**PC 18:1_20:2**

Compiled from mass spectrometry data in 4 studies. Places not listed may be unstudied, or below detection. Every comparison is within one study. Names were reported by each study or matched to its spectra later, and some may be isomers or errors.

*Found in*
- HEK293T cells (Homo sapiens) — 1 study
- gingiva (Homo sapiens) — 1 study
- breast cancer cell lines (Homo sapiens) — 1 study
- backfat (Sus scrofa) — 1 study